== Dissolved polar metabolites in benthic seawater from coral reefs and a seagrass meadow, St. John, US Virgin Islands ==

Seawater was collected by divers just above the seafloor at coral reefs and a seagrass meadow in the Virgin Islands National Park, at dawn and at mid-day, then filtered to keep only the dissolved fraction. The small polar molecules released by reef organisms and microbes were tagged with benzoyl chloride, which reacts with amine and alcohol groups and makes them easier to retain and detect. They were then measured against a panel of authentic standards by liquid chromatography with tandem mass spectrometry in negative ion mode.

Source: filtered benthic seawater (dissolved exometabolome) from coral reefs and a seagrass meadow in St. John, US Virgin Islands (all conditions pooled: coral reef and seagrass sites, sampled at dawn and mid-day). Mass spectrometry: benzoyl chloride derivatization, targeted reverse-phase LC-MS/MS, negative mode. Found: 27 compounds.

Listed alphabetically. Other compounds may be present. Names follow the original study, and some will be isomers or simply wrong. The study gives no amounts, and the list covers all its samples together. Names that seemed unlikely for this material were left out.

2,3-Dihydroxypropane-1-sulfonic acid
2-Aminoethylphosphonic acid
3'-AMP
Alanine
Aspartic acid
Citrulline
Cysteic acid
Glutamic acid
Glycerol 3-phosphate
Histidine
Isethionic acid
Isoleucine
Kynurenine
Leucine
Lysine
Malic acid
Methionine
Pantothenic acid
Phenylalanine
Proline
Putrescine
Serine
Threonine
Tryptophan
UMP
Uridine
Valine

The detected compounds span proteinogenic amino acids, nucleotides such as 3'-AMP and UMP, and organosulfur compounds including 2,3-dihydroxypropane-1-sulfonic acid, isethionic acid and cysteic acid. These sulfonates are known products of marine phytoplankton and bacterial metabolism. Because the method is a targeted panel that only captures amine- or alcohol-bearing molecules, the list reflects the chosen standards and chemistry rather than the full dissolved pool, and it combines reef and seagrass water.